**Maltotetraose**

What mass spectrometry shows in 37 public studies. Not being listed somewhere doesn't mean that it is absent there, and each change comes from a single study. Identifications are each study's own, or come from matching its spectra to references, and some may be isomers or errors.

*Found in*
- feces (Mus musculus); 4 studies
- feces (Homo sapiens); 3 studies
- liver (Mus musculus); 3 studies
- blood plasma (Homo sapiens); 2 studies
- cecal contents (Mus musculus); 2 studies
- intestinal contents (Mus musculus); 2 studies
- gastrocnemius muscle (Mus musculus); 2 studies
- quadriceps muscle (Mus musculus); 2 studies
- jejunal contents (Anas platyrhynchos); 1 study
- feces (Andrias davidianus); 1 study
- jejunal contents (Bos taurus); 1 study
- seed (Chenopodium album); 1 study
- seed (Chenopodium formosanum); 1 study
- seed (Chenopodium quinoa); 1 study
- whole body (Drosophila melanogaster); 1 study
- head (Drosophila melanogaster); 1 study
- HEK293 cells (Homo sapiens); 1 study
- colostrum (Homo sapiens); 1 study
- patient-derived xenograft tumor (Homo sapiens with Mus musculus); 1 study
- glioblastoma xenograft (Homo sapiens with Mus musculus); 1 study
- pancreas (Homo sapiens); 1 study
- lung (Mus musculus); 1 study
- epididymal white adipose tissue (Mus musculus); 1 study
- skeletal muscle (Mus musculus); 1 study
- placenta (Mus musculus); 1 study
- blood serum (Mus musculus); 1 study
- fetal serum (Mus musculus); 1 study
- cecal content (Rattus norvegicus); 1 study
- biceps femoris muscle (Sus scrofa); 1 study
- heart (Sus scrofa); 1 study

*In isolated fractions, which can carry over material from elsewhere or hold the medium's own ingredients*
- cultured cells, culture medium (Streptomyces sp. HU2014); 1 study

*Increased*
- PDAC tumor vs non-tumor pancreatic tissue — pancreatic tissue from patients with pancreatic ductal adenocarcinoma — 2.7x (n=33)

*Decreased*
- fumin mutant vs iso31 control — heads of mixed-sex adult Drosophila melanogaster on the iso31 background — 1.6x (n=5)